Root metabolites of LHY-silenced hybrid aspen under prolonged 300 mM mannitol versus water

Hybrid aspen (Populus tremula × P. tremuloides) of RNAi line lhy-10 were used. In this line expression of both LATE ELONGATED HYPOCOTYL genes, morning-phased transcription factors at the core of the circadian clock, is reduced. The plants were watered with mannitol raised stepwise to 300 mM and then held at that level for several more days, while controls received water. Roots were sampled eight hours after dawn. Mannitol imposes osmotic stress without the ionic component of salt.

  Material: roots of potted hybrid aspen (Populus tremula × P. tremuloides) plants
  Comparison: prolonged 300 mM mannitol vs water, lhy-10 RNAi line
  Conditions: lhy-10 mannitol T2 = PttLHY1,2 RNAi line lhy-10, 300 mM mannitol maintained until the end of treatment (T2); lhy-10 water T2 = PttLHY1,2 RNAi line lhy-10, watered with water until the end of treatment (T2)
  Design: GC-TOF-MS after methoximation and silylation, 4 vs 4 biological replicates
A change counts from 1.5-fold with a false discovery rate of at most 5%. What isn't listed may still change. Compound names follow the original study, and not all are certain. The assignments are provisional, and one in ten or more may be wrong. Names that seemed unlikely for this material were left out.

Of 57 compounds tested, 6 were higher and 6 lower in “lhy-10 mannitol T2” than in “lhy-10 water T2”.

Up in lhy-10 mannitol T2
metabolite	fold_change	same_direction_in
Mannitol	29-fold	4/4
Glutamine	3.4-fold	4/4
Salicortin	2.9-fold	4/4
Pyroglutamic acid	2.5-fold	4/4
myo-Inositol	1.9-fold	4/4
Trehalose	1.8-fold	4/4

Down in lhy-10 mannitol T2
name	fold_change	same_direction_in
Alanine	5.2-fold	4/4
Cysteine	5.2-fold	4/4
Serine	4.1-fold	4/4
Ribose	2-fold	4/4
Citramalic acid	1.7-fold	4/4
Ethanolamine	1.6-fold	4/4

Besides the supplied mannitol, glutamine and its cyclisation product pyroglutamic acid rise, as do myo-inositol and trehalose, which are compounds often linked to osmotic adjustment. Alanine, serine and cysteine fall. Part of the mannitol signal may come from osmoticum held on or around the roots, not only from uptake into cells.